Phospholipids and a free fatty acid in colonic contents of female C57BL/6J mice with acute oral Toxoplasma gondii infection

Female C57BL/6J mice were orally infected with brain cysts of the ME49 strain of Toxoplasma gondii, an apicomplexan parasite, and colonic contents were collected ten days later. This list covers a small set of phospholipids, lysophospholipids and a free fatty acid measured by untargeted reversed-phase LC-MS.

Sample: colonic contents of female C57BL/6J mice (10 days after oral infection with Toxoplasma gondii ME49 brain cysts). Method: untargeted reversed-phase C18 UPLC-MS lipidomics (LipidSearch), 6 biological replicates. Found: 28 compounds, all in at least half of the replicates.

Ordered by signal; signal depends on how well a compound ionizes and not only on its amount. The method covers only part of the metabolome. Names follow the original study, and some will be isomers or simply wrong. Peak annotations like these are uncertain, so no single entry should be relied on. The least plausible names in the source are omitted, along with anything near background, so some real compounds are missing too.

{"rank": 1, "metabolite": "FA 20:4"}
{"rank": 2, "metabolite": "PE 18:0_18:2"}
{"rank": 3, "metabolite": "PE 18:0_20:4"}
{"rank": 4, "metabolite": "PI 18:0_20:4"}
{"rank": 5, "metabolite": "PE 18:0_18:1"}
{"rank": 6, "metabolite": "PE 18:0_22:6"}
{"rank": 7, "metabolite": "PI 18:0_18:2"}
{"rank": 8, "metabolite": "PE 16:0_18:2"}
{"rank": 9, "metabolite": "LPI 18:0"}
{"rank": 10, "metabolite": "PS 18:0_18:2"}
{"rank": 11, "metabolite": "PE 16:0_20:4"}
{"rank": 12, "metabolite": "PI 16:0_18:2"}
{"rank": 13, "metabolite": "PS 18:0_18:1"}
{"rank": 14, "metabolite": "PE 18:1_18:2"}
{"rank": 15, "metabolite": "PE 16:0_18:1"}
{"rank": 16, "metabolite": "PE 16:0_22:6"}
{"rank": 17, "metabolite": "PI 16:0_18:1"}
{"rank": 18, "metabolite": "PI 18:0_20:3"}
{"rank": 19, "metabolite": "PS 18:0_22:6"}
{"rank": 20, "metabolite": "PG 16:0_18:1"}
{"rank": 21, "metabolite": "PE 18:1_20:4"}
{"rank": 22, "metabolite": "PS 18:0_20:4"}
{"rank": 23, "metabolite": "LPI 16:0"}
{"rank": 24, "metabolite": "LPG 16:0"}
{"rank": 25, "metabolite": "PE 16:0_16:1"}
{"rank": 26, "metabolite": "PE 16:0_16:0"}
{"rank": 27, "metabolite": "PE 18:0_18:0"}
{"rank": 28, "metabolite": "LPI 20:4"}

Free arachidonic acid (FA 20:4) ranks first, followed by PE 18:0_18:2 and PE 18:0_20:4. Arachidonate- and docosahexaenoate-containing PE and PI species typical of host membranes are well represented.